**Kynurenic acid**

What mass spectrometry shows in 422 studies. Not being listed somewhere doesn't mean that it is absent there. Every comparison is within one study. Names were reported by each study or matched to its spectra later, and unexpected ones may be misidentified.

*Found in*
  feces (Mus musculus)	47 studies
  blood serum (Mus musculus)	42 studies
  blood plasma (Homo sapiens)	39 studies
  feces (Homo sapiens)	34 studies
  blood serum (Homo sapiens)	31 studies
  liver (Mus musculus)	20 studies
  urine (Homo sapiens)	17 studies
  blood serum (Rattus norvegicus)	13 studies
  cecal contents (Mus musculus)	11 studies
  blood plasma (Mus musculus)	11 studies
  colon contents (Mus musculus)	10 studies
  cecal contents (Gallus gallus)	5 studies
  feces (Rattus norvegicus)	5 studies
  head (Drosophila melanogaster)	4 studies
  blood plasma (Rattus norvegicus)	4 studies
  cecal contents (Rattus norvegicus)	4 studies
  blood plasma (Bos taurus)	3 studies
  blood serum (Bos taurus)	3 studies
  breast milk (Homo sapiens)	3 studies
  brain (Mus musculus)	3 studies
  colon (Mus musculus)	3 studies
  kidney (Mus musculus)	3 studies
  blood serum (Ovis aries)	3 studies
  blood serum (Sus scrofa)	3 studies
  feces (Sus scrofa)	3 studies
  hindgut (Apis mellifera)	2 studies
  feces (Bos taurus)	2 studies
  rectal contents (Bos taurus)	2 studies
  milk (Bos taurus)	2 studies
  rumen fluid (Capra hircus)	2 studies
  seminal plasma (Homo sapiens)	2 studies
  intestinal contents (Larimichthys crocea)	2 studies
  intestinal contents (Mus musculus)	2 studies
  bone marrow-derived macrophages (Mus musculus)	2 studies
  liver (Rattus norvegicus)	2 studies
  colon contents (Sus scrofa)	2 studies
  salivary gland (Aedes aegypti)	1 study
  skin (Ahaetulla prasina)	1 study
  leaf (Amaranthus caudatus)	1 study
  seed (Amaranthus caudatus)	1 study
  leaf (Amaranthus cruentus)	1 study
  seed (Amaranthus cruentus)	1 study
  leaf (Amaranthus hypochondriacus)	1 study
  seed (Amaranthus hypochondriacus)	1 study
  jejunal contents (Anas platyrhynchos)	1 study
  embryo (Anopheles gambiae)	1 study
  brain (Apis mellifera)	1 study
  abdomen (Apis mellifera)	1 study
  hemolymph (Apis mellifera)	1 study
  brain (Bombus terrestris)	1 study
  hemolymph (Bombus terrestris)	1 study
  midgut (Bombyx mori)	1 study
  whole organism (Bombyx mori)	1 study
  whole larva (Bombyx mori)	1 study
  liver (Bos grunniens)	1 study
  blood serum (Bos grunniens)	1 study
  rumen fluid (Bos grunniens)	1 study
  milk (Bos grunniens)	1 study
  rumen fluid (Bos taurus)	1 study
  root (Brassica rapa)	1 study
  milk (Bubalus bubalis)	1 study
  milk (Camelus bactrianus)	1 study
  ovary (Canis lupus familiaris)	1 study
  blood serum (Canis lupus familiaris)	1 study
  blood plasma (Canis lupus familiaris)	1 study
  rectal contents (Capra hircus)	1 study
  milk (Capra hircus)	1 study
  feces (Capra hircus)	1 study
  blood serum (Capra hircus)	1 study
  uterus (Capra hircus)	1 study
  feces (Cervus elaphus)	1 study
  hindgut (Cyprinus carpio)	1 study
  hindgut (Cyprinus carpio with Aeromonas hydrophila)	1 study
  carcass (Drosophila melanogaster)	1 study
  whole body (Drosophila melanogaster)	1 study
  muscle (Drosophila melanogaster)	1 study
  milk (Equus asinus)	1 study
  milk (Equus caballus)	1 study
  blood serum (Felis catus)	1 study
  feces (Felis catus)	1 study
  blood plasma (Gallus gallus)	1 study
  blood plasma (Gallus gallus with Mycoplasma synoviae)	1 study
  intestinal contents (Gallus gallus)	1 study
  blood serum (Gallus gallus)	1 study
  subcutaneous adipose tissue (Gallus gallus domesticus)	1 study
  HEK293 cells (Homo sapiens)	1 study
  HCCLM3 cells (Homo sapiens)	1 study
  colorectal tumor (Homo sapiens)	1 study
  bronchoalveolar lavage fluid (Homo sapiens with Mycoplasma pneumoniae)	1 study
  colostrum (Homo sapiens)	1 study
  blood (Homo sapiens)	1 study
  dried blood spot (Homo sapiens)	1 study
  THLE-2 cells (Homo sapiens)	1 study
  cerebrospinal fluid (Homo sapiens)	1 study
  kidney (Homo sapiens)	1 study
  vitreous humor (Homo sapiens)	1 study
  Ramos cells (Homo sapiens)	1 study
  skin (Homo sapiens)	1 study
  patient-derived xenograft tumor (Homo sapiens with Mus musculus)	1 study
  breast tumor (Homo sapiens)	1 study
  meconium (Homo sapiens)	1 study
  blood plasma (Homo sapiens with Trypanosoma brucei)	1 study
  uterine fluid (Homo sapiens)	1 study
  SCC13 cells (Homo sapiens)	1 study
  milk (Homo sapiens)	1 study
  ascending aorta (Homo sapiens)	1 study
  colorectum (Homo sapiens)	1 study
  OVCAR-8 cells (Homo sapiens)	1 study
  786-O cells (Homo sapiens)	1 study
  follicular fluid (Homo sapiens)	1 study
  THP-1 cells (Homo sapiens)	1 study
  Panc 10.05 cells (Homo sapiens)	1 study
  HepG2 cells (Homo sapiens)	1 study
  cultured cells (Komagataella phaffii)	1 study
  colon (Macaca fascicularis)	1 study
  seed (Medicago truncatula)	1 study
  blood serum (Moschus berezovskii)	1 study
  ileal contents (Mus musculus)	1 study
  sperm (Mus musculus)	1 study
  testis (Mus musculus)	1 study
  heart (Mus musculus)	1 study
  femur (Mus musculus)	1 study
  heart left ventricle (Mus musculus)	1 study
  feces (Mus musculus with Rhizopus microsporus)	1 study
  Kupffer cells (Mus musculus)	1 study
  feces (Mus musculus with Limosilactobacillus fermentum)	1 study
  feces (Mus musculus with Saccharomyces boulardii)	1 study
  intestine (Mus musculus)	1 study
  colorectal tumor (Mus musculus)	1 study
  colonic contents (Mus musculus)	1 study
  gut contents (Mus musculus)	1 study
  urine (Mus musculus)	1 study
  prostate (Mus musculus)	1 study
  placenta (Mus musculus)	1 study
  fetal serum (Mus musculus)	1 study
  peritoneal macrophages (Mus musculus)	1 study
  blood serum (Mus musculus with Babesia microti)	1 study
  liver (Oncorhynchus mykiss)	1 study
  longissimus dorsi muscle (Oryctolagus cuniculus)	1 study
  abdominal aorta (Oryctolagus cuniculus)	1 study
  seed (Oryza sativa)	1 study
  grain (Oryza sativa)	1 study
  rumen fluid (Ovis aries)	1 study
  colonic contents (Ovis aries)	1 study
  feces (Ovis aries)	1 study
  rumen contents (Ovis aries)	1 study
  milk (Ovis aries)	1 study
  feces (Panthera tigris altaica)	1 study
  colon (Rattus norvegicus)	1 study
  esophagus (Rattus norvegicus)	1 study
  myocardium (Rattus norvegicus)	1 study
  intestinal contents (Rattus norvegicus)	1 study
  urine (Rattus norvegicus)	1 study
  hepatocytes (Rattus norvegicus)	1 study
  feces (Rhinolophus ferrumequinum)	1 study
  cultured cells (Saccharomyces cerevisiae)	1 study
  intestine (Seriola dumerili)	1 study
  intestinal contents (Siniperca chuatsi)	1 study
  blood plasma (Sus scrofa)	1 study
  cecal content (Sus scrofa)	1 study
  endometrium (Sus scrofa)	1 study
  placenta (Sus scrofa)	1 study
  jejunal contents (Sus scrofa)	1 study
  feces (Taeniopygia guttata)	1 study
  pupa (Telenomus remus)	1 study
  larva (Thitarodes xiaojinensis with Ophiocordyceps sinensis)	1 study
  larva (Thitarodes xiaojinensis)	1 study
  feces (Trachemys scripta elegans)	1 study
  ear (Triticum aestivum)	1 study
  grain (Triticum aestivum)	1 study
  hindgut (microbial community with Apis mellifera)	1 study

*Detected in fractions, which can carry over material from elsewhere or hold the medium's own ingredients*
  third-stage larva, culture medium (Anisakis pegreffii)	1 study
  root apoplastic fluid, culture medium (Brassica rapa with Pseudomonas sp.)	1 study
  duodenum, mucus (Camelus bactrianus)	1 study
  jejunum, mucus (Camelus bactrianus)	1 study
  ileum, mucus (Camelus bactrianus)	1 study
  neurovascular unit-on-a-chip, culture medium (Homo sapiens)	1 study
  urine, extracellular vesicles (Homo sapiens)	1 study
  gastric cancer organoids, culture medium (Homo sapiens)	1 study
  Caco-2 cells, culture medium (Homo sapiens)	1 study
  HCE-T cells, culture medium (Homo sapiens)	1 study
  HepaRG cells, culture medium (Homo sapiens)	1 study
  cultured cells, culture medium (Morganella morganii)	1 study
  proximal colon, mucus (Mus musculus)	1 study
  mid colon, mucus (Mus musculus)	1 study
  distal colon, mucus (Mus musculus)	1 study
  cultured cells, culture medium (Proteus mirabilis)	1 study
  cultured cells, culture medium (Providencia stuartii)	1 study

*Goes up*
  blood plasma of mice | lysine-restricted vs normal-lysine diet, both high-fat | 2.1× (n=7)
  blood serum of mice | control purified diet vs chow, at baseline (0 h) | 1.8× (n=5)
  blood serum of adults | anemia of chronic renal failure vs healthy controls | 5.7× (n=20)
  serum of C57BL/6 mice | cholecystectomy vs sham operation, 6 weeks after surgery | 2.5× (n=6)
  human serum | chronic kidney disease vs healthy | 3.8× (n=9)
  serum of adult COVID-19 patients without major comorbidities | fatal vs asymptomatic COVID-19 | 3.6× (n=16)
  blood serum of 7-week-old female C57BL/6 mice | Charles River (hyperparasitemia-susceptible) vs Jackson (resistant) vendor mice | 1.8× (n=6)
  feces of mice | fecal microbiota transplantation vs none after antibiotics, both PRV-infected (2 dpi) | 5.3× (n=4)
  hindguts of gnotobiotic Apis mellifera carnica worker bees | colonized with full BeeCom vs microbiota-deprived | 2.8× (n=10)
  left kidneys of male C57BL/6J mice | unilateral ureteral obstruction (14 days) vs sham, Insig1 flox/flox controls | 4.2× (n=5)
  left kidneys of male C57BL/6J mice | unilateral ureteral obstruction (14 days) vs sham, proximal tubule Insig1 knockout | 8.7× (n=5)
  liver of mice | high-fat diet vs control diet (17 weeks), Klb floxed mice | 10× (n=6)
  dorsolateral prostate lobes of 24-week-old FVB mice | Hi-MYC vs wild type, both on control diet | 3.4× (n=6)
  dorsolateral prostate lobes of 24-week-old FVB mice | Hi-MYC vs wild type, both on high-fat diet | 3.5× (n=6)
  skin biopsies from the lower leg of older human adults | acute wound edge day 7 vs unwounded skin | 2× (n=13)
  skin biopsies from the lower leg of older human adults | chronic venous ulcer edge vs unwounded skin | 2.6× (n=9)
  urine of female C57BL/6 mice | TCDD 10 µg/kg vs sesame oil vehicle (every 4 days, day 26) | 1.6× (n=5)
  urine of female C57BL/6 mice | TCDD 30 µg/kg vs sesame oil vehicle (every 4 days, day 26) | 2.3× (n=4)

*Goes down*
  EDTA blood plasma of adults | acute GvHD onset vs no GvHD, both after allogeneic stem cell transplant | 1.6× (n=12)
  human blood plasma | rheumatoid arthritis stage IV vs healthy | 1.7× (n=22)
  blood serum of mice | ketogenic diet vs control purified diet, at baseline (0 h) | 2.9× (n=5)
  blood serum of male mice on a 60% high-fat diet | ApcMin/+ vs wild type, both on a high-fat diet | 1.7× (n=6)
  blood serum of LPS-treated mice | high-fat diet vs normal diet, both with LPS | 4.7× (n=6)
  cecal contents of male C57BL/6J mice | high-fat diet vs normal chow, both under normal light/dark cycle | 3.6× (n=6)
  colorectal tumours of AOM/DSS-treated female C57BL/6J mice | Peptostreptococcus stomatis vs no bacterial intervention | 1.5× (n=3)
  mucus layer scraped from the distal colon of mice | 4-day antibiotics vs untreated, distal colon | 14× (n=8)
  feces of mice | control purified diet vs chow | 3.8× (n=5)
  colonic feces of mice | L-NAME/high-salt hypertension vs normal control | 2.8× (n=6)
  feces of male C57BL/6 mice | doxorubicin (5 mg/kg weekly, 5 weeks) vs saline | 1.7× (n=8)
  colonic feces of Sprague-Dawley rats | podophyllotoxin vs control | 2.6× (n=7)
  feces of male C57BL/6J mice | azithromycin exposure vs no antibiotic | 4.6× (n=10)
  feces of mice | antibiotic treatment vs none, both PRV-infected (2 dpi) | 4.4× (n=4)
  feces of adult C57BL/6J mice | DSS-induced colitis vs untreated control | 1.6× (n=8)
  feces of mice | high-fat diet vs control diet | 6.3× (n=3)
  feces of Gansu red deer (Cervus elaphus kansuensis) | wild vs captive red deer | 5.6× (n=6)
  feces of female C57BL/6J mice | antibiotic treatment vs untreated | 2.7× (n=8)
  mature unmilled grains of Asian rice (Oryza sativa) varieties | black rice varieties vs brown rice varieties | 2.8× (n=4)
  mature unmilled grains of Asian rice (Oryza sativa) varieties | black rice varieties vs red rice varieties | 2.2× (n=24)
  heads of adult male Drosophila melanogaster (w1118CS) | high sugar diet (7 days) vs control diet, both refed with glucose | 4.5× (n=5)
  heads of mixed-sex adult Drosophila melanogaster on the iso31 background | fumin mutant vs iso31 control | 1.8× (n=5)
  hindguts of gnotobiotic Apis mellifera carnica worker bees | BeeCom lacking Snodgrassella vs full BeeCom | 1.5× (n=13)
  surgically resected human kidney tissue from clear cell renal cell carcinoma patients | ccRCC tumour vs adjacent normal kidney | 30× (n=11)
  kidney of adult male C57BL/6 mice | unilateral ischemia-reperfusion vs sham surgery (day 10) | 20× (n=4)
  liver of mice after hepatic ischemia-reperfusion | Btg2 knockout vs wild type, both after hepatic ischemia-reperfusion | 1.6× (n=5)
  liver of male C57BL/6J mice | carbon tetrachloride-induced acute liver injury vs olive oil control | 3.1× (n=7)
  liver of male C57BL/6J mice | Malus hupehensis leaf extract (1.68 g/kg, 10 days) vs saline, both with carbon tetrachloride-induced liver injury | 2.1× (n=7)
  liver of C57BL/6 mice | high-fat high-sucrose diet vs low-fat low-sucrose diet | 1.5× (n=8)
  mucus layer scraped from the mid colon of mice | 4-day antibiotics vs untreated, mid colon | 3× (n=8)
  human OVCAR-8 ovarian carcinoma cells | MMD knockout vs non-targeting control | 2× (n=3)
  mucus layer scraped from the proximal colon of mice | 4-day antibiotics vs untreated, proximal colon | 4× (n=8)
  developing grains of Oryza sativa japonica cv. Nipponbare vs developing grains of Oryza sativa indica cv. 9311 | japonica cv. Nipponbare vs indica cv. 9311, both at 14 days after flowering | 3.7× (n=4)
  urine of Sprague-Dawley rats | cigarette smoke exposure vs none, 2 weeks | 1.6× (n=10)
  bodies (thorax and abdomen) of adult male Drosophila melanogaster (w1118CS) | refed with glucose (1 h) vs fasted, on control diet | 2.1× (n=5)
  bodies (thorax and abdomen) of adult male Drosophila melanogaster (w1118CS) | high sugar diet (7 days) vs control diet, both fasted | 1.7× (n=5)

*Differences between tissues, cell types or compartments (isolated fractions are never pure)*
  Mus musculus | colonic vs duodenal contents, control mice | 20× higher (n=6)